# Serum metabolites in rats with forced-swimming fatigue versus normal controls, negative-mode LC-MS

Rats were repeatedly made to swim to exhaustion to model physical fatigue, and their serum was compared with that of rats not subjected to swimming. Serum from clotted aortic blood was profiled by untargeted reversed-phase LC-MS/MS in negative ion mode.

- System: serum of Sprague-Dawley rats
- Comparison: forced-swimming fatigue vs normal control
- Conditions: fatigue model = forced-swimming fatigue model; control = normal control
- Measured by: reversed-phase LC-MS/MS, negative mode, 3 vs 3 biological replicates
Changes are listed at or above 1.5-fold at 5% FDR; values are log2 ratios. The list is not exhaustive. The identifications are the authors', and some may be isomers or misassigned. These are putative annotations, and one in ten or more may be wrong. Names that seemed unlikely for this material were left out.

Of 85 compounds compared, 4 were higher and 1 lower in “fatigue model” than in “control”.

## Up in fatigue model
compound	log2_fold_change
Hexanoylglycine	+1.5
N-Acetylleucine	+1.4
Thymidine	+1.3
2-Hydroxyisocaproic acid	+1.1

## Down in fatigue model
name	log2_fold_change
Arachidonic acid	-0.8

2-Hydroxyisocaproic acid and N-acetylleucine, both derived from leucine, are higher in fatigued rats, as are hexanoylglycine and thymidine. Arachidonic acid is lower.